Title: Free amino acids in whole wild-type Caenorhabditis elegans (Bristol N2)

Synchronised wild-type Caenorhabditis elegans (Bristol N2) were grown on nematode growth medium with Escherichia coli HB101 as food, harvested in bulk, and extracted with methanol and chloroform. The aqueous phase was derivatized with a commercial kit for free amino acids and analysed by gas chromatography–mass spectrometry, which measures a fixed panel of amino acids and related amines. These wild-type worms are the reference for a study of strains lacking the Δ9 fatty acid desaturases fat-5, fat-6 and fat-7.

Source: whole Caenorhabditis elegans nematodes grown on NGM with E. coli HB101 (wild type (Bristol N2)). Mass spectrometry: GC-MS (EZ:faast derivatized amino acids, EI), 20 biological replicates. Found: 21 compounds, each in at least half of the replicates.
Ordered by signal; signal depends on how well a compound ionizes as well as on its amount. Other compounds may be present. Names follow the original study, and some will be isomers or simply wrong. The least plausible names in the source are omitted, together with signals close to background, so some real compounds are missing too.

rank	name
1	Alanine
2	Leucine
3	Valine
4	Isoleucine
5	Tyrosine
6	Lysine
7	Phenylalanine
8	Glutamic acid
9	2-Aminoadipic acid
10	Aspartic acid
11	Proline
12	Cystathionine
13	Glycine
14	Threonine
15	Methionine
16	Histidine
17	Tryptophan
18	Ornithine
19	Glutamine
20	2-Aminobutyric acid
21	Asparagine

Alanine leads the panel, followed by the branched-chain amino acids leucine, valine and isoleucine, with the aromatic amino acids tyrosine and phenylalanine close behind. Non-proteinogenic intermediates also appear, including cystathionine from the transsulfuration route, 2-aminoadipic acid from lysine breakdown, and ornithine. The 20 replicates come from eight cultures, so some are repeat measurements of the same cultures. The worms were harvested with their bacterial food, so some signal may come from E. coli in the gut.